**Lipids and metabolites detected by DESI imaging in tumour regions of mouse orthotopic gliomas**

Coronal brain sections from C57BL/6 mice carrying orthotopic gliomas were imaged by desorption electrospray ionization mass spectrometry in negative ion mode. The tumours were grown from MG3 cells, a mouse glioma line driven by PDGFA overexpression and loss of p53. The mice were fed either a control diet or a diet lacking cystine and low in methionine. Cysteine feeds glutathione synthesis and GPX4's protection against ferroptosis. A pathologist outlined tumour regions on the stained sections, and signals were taken from those regions.

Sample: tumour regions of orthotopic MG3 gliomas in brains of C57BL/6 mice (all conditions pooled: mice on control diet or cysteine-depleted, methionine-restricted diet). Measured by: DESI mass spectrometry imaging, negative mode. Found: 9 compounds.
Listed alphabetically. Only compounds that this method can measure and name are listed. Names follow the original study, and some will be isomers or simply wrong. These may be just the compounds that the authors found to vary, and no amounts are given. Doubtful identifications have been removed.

• AMP
• FA 18:1
• FA 18:2
• PE 16:0_22:6
• PE 18:0_20:4
• PG 34:1
• PI 18:0_20:4
• PI 34:1
• PS 18:0_22:6

Besides AMP, the molecules listed include free fatty acids and glycerophospholipids (PE, PG, PI and PS). Several carry arachidonoyl (20:4) or docosahexaenoyl (22:6) chains, the polyunsaturated acyl groups whose peroxidation drives ferroptosis. Lipids were annotated by accurate mass and ion-mobility drift time rather than by fragmentation, so the acyl-chain assignments should be read as tentative.